== Cotinine ==

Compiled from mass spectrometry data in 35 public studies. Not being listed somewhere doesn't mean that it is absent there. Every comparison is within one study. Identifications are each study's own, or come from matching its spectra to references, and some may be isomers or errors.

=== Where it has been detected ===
* blood serum (Homo sapiens) | 14 studies
* blood plasma (Homo sapiens) | 12 studies
* feces (Homo sapiens) | 2 studies
* urine (Homo sapiens) | 2 studies
* saliva (Homo sapiens) | 1 study
* platelets (Homo sapiens) | 1 study
* semen (Homo sapiens) | 1 study
* leaf (Nicotiana tabacum with Bacillus velezensis) | 1 study
* leaf (Nicotiana tabacum) | 1 study

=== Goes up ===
* cigarette smoke exposure vs no exposure, 4 weeks, in serum of Sprague-Dawley rats: 6.3x (n=10)
* cigarette smoke exposure vs none, 2 weeks, in urine of Sprague-Dawley rats: 12x (n=10)
* cigarette smoke exposure vs none, 4 weeks, in urine of Sprague-Dawley rats: 13x (n=10)
* cigarette smoke exposure vs none, 6 weeks, in urine of Sprague-Dawley rats: 4.2x (n=10)
* cigarette smoke exposure vs none, 9 weeks, in urine of Sprague-Dawley rats: 17x (n=10)

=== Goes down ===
* transplant recipients without GVHD (day 90) vs healthy sibling donors, in human EDTA blood plasma from adults in HLA-identical sibling stem cell transplant pairs: 3.4x (n=30)
* transplant recipients at acute GVHD onset vs healthy sibling donors, in human EDTA blood plasma from adults in HLA-identical sibling stem cell transplant pairs: 3x (n=26)